# DG 40:6

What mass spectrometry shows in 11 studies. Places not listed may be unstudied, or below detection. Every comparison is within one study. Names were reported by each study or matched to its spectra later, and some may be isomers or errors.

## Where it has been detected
- heart (Mus musculus) — 2 studies
- copepodite (Calanus helgolandicus with Calanus finmarchicus) — 1 study
- heart left ventricle (Homo sapiens) — 1 study
- neuroblastoma PDX-derived organoid cells (Homo sapiens) — 1 study
- breast milk (Homo sapiens) — 1 study
- blood plasma (Homo sapiens) — 1 study
- gastrocnemius muscle (Mus musculus) — 1 study
- brown adipose tissue (Mus musculus) — 1 study

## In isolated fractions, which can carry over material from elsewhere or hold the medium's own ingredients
- brain, synaptic junctions (Mus musculus) — 1 study
- hepatocytes, lipid droplets (Mus musculus) — 1 study

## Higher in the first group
- Taz knockout vs wild type, both on control chow — heart of mice — 3.6× (n=6)